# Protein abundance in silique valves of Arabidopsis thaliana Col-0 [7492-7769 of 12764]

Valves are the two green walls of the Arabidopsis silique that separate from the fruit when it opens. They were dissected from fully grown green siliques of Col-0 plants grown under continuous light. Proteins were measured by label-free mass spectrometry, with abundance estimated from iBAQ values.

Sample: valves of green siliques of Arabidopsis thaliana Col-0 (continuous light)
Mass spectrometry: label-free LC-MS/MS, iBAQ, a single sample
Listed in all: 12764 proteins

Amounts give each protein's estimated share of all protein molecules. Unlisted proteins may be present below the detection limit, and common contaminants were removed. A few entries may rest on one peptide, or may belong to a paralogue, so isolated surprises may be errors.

ERS1 (Ethylene response sensor 1) [Q38846]: 3.2 ppm; ORP1C (Oxysterol-binding protein-related protein 1C) [Q8L751]: 3.2 ppm; At5g49400 ((thale cress) hypothetical protein) [AT5G49400]: 3.2 ppm; At3g62920 ((thale cress) hypothetical protein) [AT3G62920]: 3.2 ppm; PGPP1 (Phosphatidylglycerophosphate phosphatase 1, chloroplastic/mitochondrial) [Q9LXR9]: 3.2 ppm; HSL1 (Receptor-like protein kinase HSL1) [Q9SGP2]: 3.2 ppm; SAT2 (Serine acetyltransferase 2) [Q8S895]: 3.2 ppm; PDAT2 (Putative phospholipid:diacylglycerol acyltransferase 2) [Q9FYC7]: 3.2 ppm; RUS5 (Protein root UVB sensitive 5) [B6IDH3]: 3.2 ppm; At3g15940 (Glycosyl transferase family 1 domain-containing protein) [AT3G15940]: 3.2 ppm; SYD (Chromatin structure-remodeling complex protein SYD) [F4IHS2]: 3.2 ppm; At1g17350 (Probable complex I intermediate-associated protein 30) [Q9LQI7]: 3.2 ppm; SP1L2 (Protein SPIRAL1-like 2) [Q9LE54]: 3.2 ppm; BHLH3 (Transcription factor bHLH3) [O23487]: 3.2 ppm; BLH10 (BEL1-like homeodomain protein 10) [Q9FXG8]: 3.2 ppm; At5g55140 (Large ribosomal subunit protein uL30m) [AT5G55140]: 3.2 ppm; At3g23900 (RNA recognition motif (RRM)-containing protein) [AT3G23900]: 3.2 ppm; VP22-1 (Vacuolar protein sorting-associated protein 22 homolog 1) [Q5M759]: 3.2 ppm.
PER48 (Putative Peroxidase 48) [O81755]: 3.2 ppm; MEE14 (CCG-binding protein 1) [Q9XIM0]: 3.2 ppm; At4g10955 (GDSL esterase/lipase At4g10955) [Q680C0]: 3.2 ppm; At4g14368 (Regulator of chromosome condensation (RCC1) family protein) [AT4G14368]: 3.2 ppm; CST (Probable serine/threonine-protein kinase CST) [P27450]: 3.2 ppm; At3g51750 (Uncharacterized protein) [AT3G51750]: 3.2 ppm; At4g08800 (non-specific serine/threonine protein kinase) [AT4G08800]: 3.2 ppm; RPS4D (Small ribosomal subunit protein eS4x) [Q8VYK6]: 3.2 ppm; SCL3 (Scarecrow-like protein 3) [Q9LPR8]: 3.2 ppm; CLT1 (Protein CLT1, chloroplastic) [Q058P6]: 3.2 ppm; At3g54085 (At3g54082) [AT3G54085]: 3.2 ppm; GONST1 (GDP-mannose transporter GONST1) [Q941R4]: 3.2 ppm; UBA1A (UBP1-associated proteins 1A) [Q9SHZ6]: 3.2 ppm; At2g28360 (SIT4 phosphatase-associated family protein) [AT2G28360]: 3.2 ppm; FTA (Protein farnesyltransferase/geranylgeranyltransferase type-1 subunit alpha) [Q9LX33]: 3.2 ppm; At3g11230 (Protein yippee-like At3g11230) [Q9C777]: 3.2 ppm; TON2 (Probable serine/threonine-protein phosphatase 2A regulatory subunit B'' subunit TON2) [Q9FEE2]: 3.1 ppm; At4g38760 (Uncharacterized protein AT4g38760) [AT4G38760]: 3.1 ppm.
At5g10060 (Uncharacterized protein At5g10060) [AT5G10060]: 3.1 ppm; RPL13AC (Large ribosomal subunit protein uL13x) [Q9SVR0]: 3.1 ppm; UBP25 (Ubiquitin carboxyl-terminal hydrolase 25) [Q9FPS2]: 3.1 ppm; emb1974 [AT3G07060]: 3.1 ppm; At5g24840 (tRNA (guanine-N(7)-)-methyltransferase) [Q8GXB7]: 3.1 ppm; At1g44920 (T12C22.21 protein) [AT1G44920]: 3.1 ppm; At5g59540 (1-aminocyclopropane-1-carboxylate oxidase homolog 12) [Q9LTH7]: 3.1 ppm; PLDALPHA4 (Phospholipase D alpha 4) [Q9C888]: 3.1 ppm; At1g17940 (Uncharacterized protein At1g17940) [AT1G17940]: 3.1 ppm; MBD2 (Methyl-CpG-binding domain-containing protein 2) [Q8LA53]: 3.1 ppm; At5g19950 (Tudor domain protein (DUF1767)) [AT5G19950]: 3.1 ppm; At3g27610 (At3g27610) [AT3G27610]: 3.1 ppm; AT1G67580: 3.1 ppm; At4g30845 ((thale cress) hypothetical protein) [AT4G30845]: 3.1 ppm; AT5G47420: 3.1 ppm; At4g24270 (RRM domain-containing protein) [AT4G24270]: 3.1 ppm; SIB1 (Sigma factor binding protein 1, chloroplastic) [Q9LDH1]: 3.1 ppm; At1g22930 (T-complex protein 11) [AT1G22930]: 3.1 ppm.
AT1G18360: 3.1 ppm; SNRNP35 (U11/U12 small nuclear ribonucleoprotein 35 kDa protein) [Q8VY74]: 3.1 ppm; At1g15280 (Uncharacterized protein At1g15280) [AT1G15280]: 3.1 ppm; CYP71B35 (Cytochrome P450 71B35) [Q9LIP5]: 3.1 ppm; At1g16705 (P300/CBP acetyltransferase-related protein-like protein) [AT1G16705]: 3.1 ppm; 5MMP (Metalloendoproteinase 5-MMP) [Q9ZUJ5]: 3.1 ppm; LCR24 (Defensin-like protein 163) [Q8LFM0]: 3.1 ppm; GSTU26 (Glutathione S-transferase U26) [Q9SHH8]: 3.1 ppm; At2g44970 (Uncharacterized protein At2g44970) [AT2G44970]: 3.1 ppm; ARS1 (Protein ABA AND ROS SENSITIVE 1) [Q9M8S7]: 3.1 ppm; At4g01985 (Transmembrane protein) [AT4G01985]: 3.1 ppm; AGL21 (Agamous-like MADS-box protein AGL21) [Q9SZJ6]: 3.1 ppm; NERD (Zinc finger CCCH domain-containing protein 19) [Q9SIV5]: 3.1 ppm; At2g19490 (DNA repair protein recA homolog 3, mitochondrial) [Q9ZUP2]: 3.1 ppm; At4g33550 (At4g33550) [AT4G33550]: 3.1 ppm; CML30 (Calmodulin-like protein 30) [Q9ZQE6]: 3.1 ppm; ELP1 (Elongator complex protein 1) [Q9FNA4]: 3.1 ppm; CID12 (Polyadenylate-binding protein-interacting protein 12) [Q9S7N9]: 3.1 ppm.
HTD1 (Protein HEAT STRESS TOLERANT DWD 1) [Q9ZUN8]: 3.1 ppm; GULLO6 (Probable L-gulonolactone oxidase 6) [O81032]: 3.1 ppm; At5g09270 ((thale cress) hypothetical protein) [AT5G09270]: 3.1 ppm; At4g07990 ((thale cress) hypothetical protein) [AT4G07990]: 3.1 ppm; At1g78010 (TrmE-type G domain-containing protein) [AT1G78010]: 3.1 ppm; At3g15160 (AP-5 complex subunit zeta-1) [AT3G15160]: 3.1 ppm; GCP2 (Gamma-tubulin complex component 2) [Q9C5H9]: 3.1 ppm; DCL (Protein DCL homolog, chloroplastic) [Q9C642]: 3.1 ppm; At4g31930 (Mitochondrial glycoprotein family protein) [AT4G31930]: 3.1 ppm; ABCB2 (ABC transporter B family member 2) [Q8LPK2]: 3.1 ppm; TOC90 (Translocase of chloroplast 90, chloroplastic) [Q6S5G3]: 3.1 ppm; ATI2 (ATG8-interacting protein 2) [Q8VY98]: 3.1 ppm; At5g62290 (Chloride conductance regulatory protein ICln) [Q9LVA7]: 3.1 ppm; At1g48970 (Translation initiation factor eIF2B subunit delta) [AT1G48970]: 3.1 ppm; At4g25300 (SRG1-like protein) [AT4G25300]: 3.1 ppm; CCR4-6 (Carbon catabolite repressor protein 4 homolog 6) [Q8VYU4]: 3.1 ppm; APUM2 (Pumilio homolog 2) [Q9ZW06]: 3.1 ppm; At5g40640 (Transmembrane protein) [AT5G40640]: 3.1 ppm.
At1g30700 (Berberine bridge enzyme-like 8) [Q9SA85]: 3.1 ppm; At3g04760 (Pentatricopeptide repeat-containing protein At3g04760, chloroplastic) [Q9SR00]: 3.1 ppm; CBL4 (Calcineurin B-like protein 4) [O81223]: 3.1 ppm; DDR4 (DDT domain-containing protein DDR4) [F4IDY7]: 3.1 ppm; APO1 (APO protein 1, chloroplastic) [Q9XIR4]: 3.1 ppm; At1g47380 (Probable protein phosphatase 2C 12) [Q9FX08]: 3.1 ppm; At2g15010 (Probable thionin-2.3) [Q8VZK8]: 3.1 ppm; CDKD-2 (Cyclin-dependent kinase D-2) [Q9C9M7]: 3.1 ppm; JAC1 (J domain-containing protein required for chloroplast accumulation response 1) [Q9C9Q4]: 3.1 ppm; SRF8 (Protein STRUBBELIG-RECEPTOR FAMILY 8) [Q6R2J8]: 3.1 ppm; DBR4 (Double-stranded RNA-binding protein 4) [Q8H1D4]: 3.1 ppm; SWC4 (SWR1-complex protein 4) [Q8VZL6]: 3.1 ppm; At4g22290 ((thale cress) hypothetical protein) [AT4G22290]: 3.1 ppm; MT2A (Metallothionein-like protein 2A) [P25860]: 3 ppm; OFUT30 (O-fucosyltransferase 30) [Q1JPM5]: 3 ppm; RPA2B (Replication protein A 32 kDa subunit B) [Q8LFJ8]: 3 ppm; At1g32928 (Avr9/Cf-9 rapidly elicited protein) [AT1G32928]: 3 ppm; At2g25720 (Uncharacterized protein) [AT2G25720]: 3 ppm.
At5g49210 (AT5g49210/K21P3_8) [AT5G49210]: 3 ppm; BGLU8 (Beta-glucosidase 8) [Q67XN2]: 3 ppm; TAF4B (Transcription initiation factor TFIID subunit 4b) [F4K4L7]: 3 ppm; OSCA2.3 (Hyperosmolality-gated Ca2+ permeable channel 2.3) [Q8GUH7]: 3 ppm; HMGB1 (High mobility group B protein 1) [O49595]: 3 ppm; CER26 (Protein ECERIFERUM 26) [Q9SVM9]: 3 ppm; MRF2 (MA3 DOMAIN-CONTAINING TRANSLATION REGULATORY FACTOR 2) [O80548]: 3 ppm; At1g10380 (non-specific serine/threonine protein kinase) [AT1G10380]: 3 ppm; NAC002 (NAC domain-containing protein 2) [Q39013]: 3 ppm; At2g44360 (Ecotropic viral integration site protein) [AT2G44360]: 3 ppm; At5g20870 (glucan endo-1,3-beta-D-glucosidase) [AT5G20870]: 3 ppm; At5g27730 (Heparan-alpha-glucosaminide N-acetyltransferase catalytic domain-containing protein) [AT5G27730]: 3 ppm; At3g60480 (StAR lipid transfer-like protein) [AT3G60480]: 3 ppm; At1g17130 (Splicing factor YJU2) [AT1G17130]: 3 ppm; IRX9 (Beta-1,4-xylosyltransferase IRX9) [Q9ZQC6]: 3 ppm; At5g21950 (Alpha/beta-Hydrolases superfamily protein) [AT5G21950]: 3 ppm; PI4KB1 (Phosphatidylinositol 4-kinase beta 1) [Q9FMJ0]: 3 ppm; At2g02160 (Zinc finger CCCH domain-containing protein 17) [Q9ZUM0]: 3 ppm.
At2g30320 (Putative tRNA pseudouridine synthase) [O22928]: 3 ppm; At2g34050 (ATP synthase mitochondrial F1 complex assembly factor 1) [AT2G34050]: 3 ppm; At5g14430 (Probable methyltransferase PMT9) [Q8VZV7]: 3 ppm; At1g64450 (At1g64450) [AT1G64450]: 3 ppm; TOR1L1 (TORTIFOLIA1-like protein 1) [F4I6M4]: 3 ppm; WDL4 (Protein WVD2-like 4) [Q9SJ62]: 3 ppm; CYP90A1 (3beta,22alpha-dihydroxysteroid 3-dehydrogenase) [Q42569]: 3 ppm; PILS6 (Protein PIN-LIKES 6) [Q9LZN2]: 3 ppm; At1g68730 (DNL-type domain-containing protein) [AT1G68730]: 3 ppm; AHL11 (AT-hook motif nuclear-localized protein 11) [Q8L7L5]: 3 ppm; At4g12770 (Auxilin-related protein 2) [Q0WQ57]: 3 ppm; RRP45B (Exosome complex component RRP45B) [Q9M209]: 3 ppm; SUVH3 (Histone-lysine N-methyltransferase, H3 lysine-9 specific SUVH3) [Q9C5P4]: 3 ppm; At4g31460 (Large ribosomal subunit protein bL28m) [AT4G31460]: 3 ppm; At4g23840 (Uncharacterized protein AT4g23840) [AT4G23840]: 3 ppm; At5g20940 (beta-glucosidase) [AT5G20940]: 3 ppm; MTR4 (DExH-box ATP-dependent RNA helicase DExH9) [Q9XIF2]: 3 ppm; ACR3 (ACT domain-containing protein ACR3) [O49285]: 3 ppm.
AT5G50340: 3 ppm; MAMYB (Transcription factor MAMYB) [Q9ASQ2]: 3 ppm; COL9 (Zinc finger protein CONSTANS-LIKE 9) [Q9SSE5]: 3 ppm; PMIR1 (Protein PLASTID MOVEMENT IMPAIRED 1-RELATED 1) [F4K5K6]: 3 ppm; At2g22620 (rhamnogalacturonan endolyase) [AT2G22620]: 3 ppm; LDL1 (Lysine-specific histone demethylase 1 homolog 1) [Q8VXV7]: 3 ppm; At4g18740 (Rho termination factor) [AT4G18740]: 3 ppm; At1g51580 ((thale cress) hypothetical protein) [AT1G51580]: 3 ppm; At3g12370 (Large ribosomal subunit protein uL10c) [AT3G12370]: 3 ppm; GTE8 (Transcription factor GTE8) [Q9LK27]: 3 ppm; MPK2 (Mitogen-activated protein kinase 2) [Q39022]: 3 ppm; RPL35C (Large ribosomal subunit protein uL29x) [Q9M3D2]: 2.9 ppm; NDX1 (Protein NEOXANTHIN-DEFICIENT 1) [Q8GWB2]: 2.9 ppm; OFUT16 (O-fucosyltransferase 16) [Q949U4]: 2.9 ppm; LCAT4 (Lecithin-cholesterol acyltransferase-like 4) [Q71N54]: 2.9 ppm; PDP2 (PWWP domain-containing protein 2) [Q9SF36]: 2.9 ppm; At1g51720 (glutamate dehydrogenase (NADP(+))) [AT1G51720]: 2.9 ppm; CML38 (Calcium-binding protein CML38) [Q9SRE6]: 2.9 ppm.
NLP9 (Protein NLP9) [Q9M1B0]: 2.9 ppm; NAC026 (NAC domain-containing protein 26) [F4HYV5]: 2.9 ppm; BPG2 (GTP-binding protein BRASSINAZOLE INSENSITIVE PALE GREEN 2, chloroplastic) [Q8W4I6]: 2.9 ppm; SMG7L (Nonsense-mediated mRNA decay factor SMG7-like) [Q9FZ99]: 2.9 ppm; At4g32560 (Paramyosin-like protein) [AT4G32560]: 2.9 ppm; GEBP (GLABROUS1 enhancer-binding protein) [Q9ASZ1]: 2.9 ppm; KIN13B (Kinesin-like protein KIN-13B) [Q940Y8]: 2.9 ppm; RRP6L2 (Protein RRP6-like 2) [A9LLI7]: 2.9 ppm; At1g05430 (Uncharacterized protein At1g05430) [AT1G05430]: 2.9 ppm; MGP4 (UDP-D-xylose:L-fucose alpha-1,3-D-xylosyltransferase MGP4) [Q9M146]: 2.9 ppm; At4g27620 (Intracellular protein transporter) [AT4G27620]: 2.9 ppm; IDD4 (Protein indeterminate-domain 4, chloroplastic) [Q8GYC1]: 2.9 ppm; At5g67540 ((thale cress) hypothetical protein) [AT5G67540]: 2.9 ppm; PDP1 (PWWP domain-containing protein 1) [F4K4D6]: 2.9 ppm; UPS5 (Ureide permease 5) [Q93Z75]: 2.9 ppm; At5g36520 (ECA1 gametogenesis related family protein) [AT5G36520]: 2.9 ppm; ChiC (Class V chitinase) [O81862]: 2.9 ppm; FBP1 (Folate-binding protein 1) [Q94BQ5]: 2.9 ppm.
CIPK9 (CBL-interacting serine/threonine-protein kinase 9) [Q9MAM1]: 2.9 ppm; At1g54330 (NAC020) [AT1G54330]: 2.9 ppm; RRP41 (Exosome complex component RRP41 homolog) [Q9SP08]: 2.9 ppm; At5g05020 (Pollen Ole e 1 allergen and extensin family protein) [AT5G05020]: 2.9 ppm; ML1 (Protein MEI2-like 1) [Q8W4I9]: 2.9 ppm; At1g13360 (Uncharacterized protein) [AT1G13360]: 2.9 ppm; HEXO2 (Beta-hexosaminidase 2) [Q9SYK0]: 2.9 ppm; MED14 (Mediator of RNA polymerase II transcription subunit 14) [Q9SR02]: 2.9 ppm; ABCI12 (Protein ABCI12, chloroplastic) [Q944H2]: 2.9 ppm; At1g17490 (At1g17490/F1L3_4) [AT1G17490]: 2.9 ppm; PLC7 (Phosphoinositide phospholipase C 7) [Q9LY51]: 2.9 ppm; At5g48680 (At5g48680) [AT5G48680]: 2.9 ppm; At3g04560 (F7O18.3 protein) [AT3G04560]: 2.9 ppm; At4g38090 ((thale cress) hypothetical protein) [AT4G38090]: 2.9 ppm; CHER1 (Choline transporter protein 1) [Q94AN2]: 2.9 ppm; AAP2 (Amino acid permease 2) [Q38967]: 2.9 ppm; AT3G49050: 2.9 ppm; At5g52980 (ATPase, vacuolar ER assembly factor, Vma12) [AT5G52980]: 2.9 ppm.
At4g33130 (Rho GTPase-activating protein) [AT4G33130]: 2.9 ppm; PHB4 (Prohibitin-4, mitochondrial) [Q9LK25]: 2.9 ppm; AT4G00800: 2.9 ppm; At3g02910 (Putative gamma-glutamylcyclotransferase At3g02910) [Q9M8T3]: 2.9 ppm; SRL1 (Pre-mRNA splicing factor SR-like 1) [Q8RWB1]: 2.9 ppm; ARPC1A (Actin-related protein 2/3 complex subunit 1A) [O80856]: 2.9 ppm; SEI1 (Seipin-1) [Q9FFD9]: 2.9 ppm; TADA (tRNA(adenine(34)) deaminase, chloroplastic) [Q9S7I0]: 2.9 ppm; WDS (WD repeat-containing protein WDS homolog) [Q9FND4]: 2.9 ppm; At3g26490 (BTB/POZ domain-containing protein At3g26490) [Q9LIM6]: 2.9 ppm; DHNAT2 (1,4-dihydroxy-2-naphthoyl-CoA thioesterase 2) [Q9FI76]: 2.9 ppm; At1g23950 (UPF0725 protein At1g23950) [Q9LR97]: 2.9 ppm; B3GALT4 (Probable beta-1,3-galactosyltransferase 4) [Q8LEJ9]: 2.9 ppm; MUR3 (Xyloglucan galactosyltransferase MUR3) [Q7XJ98]: 2.9 ppm; PPC6-7 (Probable protein phosphatase 2C 73) [Q0WRB2]: 2.9 ppm; LCBK1 (Sphingoid long-chain bases kinase 1) [Q9LRB0]: 2.9 ppm; At1g72190 (D-isomer specific 2-hydroxyacid dehydrogenase family protein) [AT1G72190]: 2.9 ppm; At1g79510 ((thale cress) hypothetical protein) [AT1G79510]: 2.9 ppm.
At1g62620 (Flavin-containing monooxygenase FMO GS-OX-like 3) [Q9SXD5]: 2.9 ppm; At1g51550 (F-box/kelch-repeat protein At1g51550) [Q9C8K7]: 2.9 ppm; PRT6 (E3 ubiquitin-protein ligase PRT6) [F4KCC2]: 2.9 ppm; ARR1 (Two-component response regulator ARR1) [Q940D0]: 2.9 ppm; At5g07960 (Protein Asterix) [Q9SD88]: 2.9 ppm; At5g27970 (ARM repeat superfamily protein) [AT5G27970]: 2.8 ppm; BLI (Protein BLISTER) [Q9LIQ9]: 2.8 ppm; KCS3 (3-ketoacyl-CoA synthase 3) [Q9LQP8]: 2.8 ppm; CS26 (S-sulfo-L-cysteine synthase (O-acetyl-L-serine-dependent), chloroplastic) [O22682]: 2.8 ppm; At5g47790 (Protein phosphatase 1 regulatory inhibitor subunit PPP1R8 homolog) [Q9FIK2]: 2.8 ppm; At5g14820 (Pentatricopeptide repeat-containing protein At5g14820, mitochondrial) [Q9LEQ7]: 2.8 ppm; B3GALT7 (Beta-1,3-galactosyltransferase 7) [Q6NQB7]: 2.8 ppm; At5g15810 (tRNA (guanine(26)-N(2))-dimethyltransferase 1) [Q9LFU5]: 2.8 ppm; At1g03140 (Pre-mRNA-splicing factor 18) [AT1G03140]: 2.8 ppm; AT5G50310: 2.8 ppm; RUG3 (RCC1 domain-containing protein RUG3, mitochondrial) [Q9FJG9]: 2.8 ppm; At5g62910 (RING-type domain-containing protein) [AT5G62910]: 2.8 ppm; WNK4 (Probable serine/threonine-protein kinase WNK4) [Q9LVL5]: 2.8 ppm.
KRP6 (Cyclin-dependent kinase inhibitor 6) [Q0WNX9]: 2.8 ppm; LECRKS1 (L-type lectin-domain containing receptor kinase S.1) [Q9M9E0]: 2.8 ppm; XLG3 (Extra-large guanine nucleotide-binding protein 3) [Q9C516]: 2.8 ppm; At4g31240 (Probable nucleoredoxin 3) [Q8VZQ0]: 2.8 ppm; AT5G44250: 2.8 ppm; At3g28050 (WAT1-related protein At3g28050) [Q94JU2]: 2.8 ppm; PME52 (Putative pectinesterase 52) [O04953]: 2.8 ppm; At1g75130 (Putative cytochrome P450) [AT1G75130]: 2.8 ppm; ADT5 (Arogenate dehydratase 5, chloroplastic) [Q9FNJ8]: 2.8 ppm; UXT3 (UDP-xylose transporter 3) [Q8RXL8]: 2.8 ppm; ICMEL1 (Probable isoprenylcysteine alpha-carbonyl methylesterase ICMEL1) [Q8VYP9]: 2.8 ppm; At3g08890 (DUF538 family protein) [AT3G08890]: 2.8 ppm; At3g26100 (RCC1-like domain-containing protein) [AT3G26100]: 2.8 ppm; CSTF50 (Cleavage stimulation factor subunit 50) [Q8L4J2]: 2.8 ppm; At3g29170 ((thale cress) hypothetical protein) [AT3G29170]: 2.8 ppm; At1g20430 (Uncharacterized protein) [AT1G20430]: 2.8 ppm; PEL1 (Protein PELOTA 1) [Q9ZT87]: 2.8 ppm; ADK (Adenylate kinase 1, chloroplastic) [Q9ZUU1]: 2.8 ppm.
At1g26170 (ARM repeat superfamily protein) [AT1G26170]: 2.8 ppm; At1g53710 (Calcineurin-like metallo-phosphoesterase superfamily protein) [AT1G53710]: 2.8 ppm; rsgA (Small ribosomal subunit biogenesis GTPase RsgA 1, mitochondrial) [Q4V399]: 2.8 ppm; PUB33 (U-box domain-containing protein 33) [Q8GUH1]: 2.8 ppm; At1g11940 (Core-2/I-branching beta-1,6-N-acetylglucosaminyltransferase family protein) [AT1G11940]: 2.8 ppm; IAMT1 (Indole-3-acetate O-methyltransferase 1) [Q9FLN8]: 2.8 ppm; At5g28220 (ER membrane protein complex subunit 2) [AT5G28220]: 2.8 ppm; RFC3 (Replication factor C subunit 3) [Q8VXX4]: 2.8 ppm; At3g60260 ((thale cress) hypothetical protein) [AT3G60260]: 2.8 ppm; At1g80120 (Protein LURP-one-related 5) [Q9SSC7]: 2.8 ppm; DDB1B (DNA damage-binding protein 1b) [O49552]: 2.8 ppm; RNL (tRNA ligase 1) [Q0WL81]: 2.8 ppm; At2g44730 (Alcohol dehydrogenase transcription factor Myb/SANT-like family protein) [AT2G44730]: 2.8 ppm; At5g05100 ((thale cress) hypothetical protein) [AT5G05100]: 2.8 ppm; At2g01460 (P-loop containing nucleoside triphosphate hydrolases superfamily protein) [AT2G01460]: 2.8 ppm; FH8 (Formin-like protein 8) [O04532]: 2.8 ppm; EER5 (Enhanced ethylene response protein 5) [Q8GWE6]: 2.8 ppm; ACBP3 (Acyl-CoA-binding domain-containing protein 3) [Q9STX1]: 2.8 ppm.
PUB14 (U-box domain-containing protein 14) [Q8VZ40]: 2.8 ppm; At4g37820 (Transmembrane protein) [AT4G37820]: 2.8 ppm; LIG1 (DNA ligase 1) [Q42572]: 2.8 ppm; At4g28260 (At4g28260) [AT4G28260]: 2.8 ppm; At4g10970 (Ribosome maturation factor) [AT4G10970]: 2.8 ppm; EMB1444 (Pentatricopeptide repeat-containing protein At1g06143) [Q56X05]: 2.8 ppm; MYOB7 (Myosin-binding protein 7) [Q9FG14]: 2.8 ppm; BZIP30 (bZIP transcription factor 30) [Q9SIG8]: 2.8 ppm.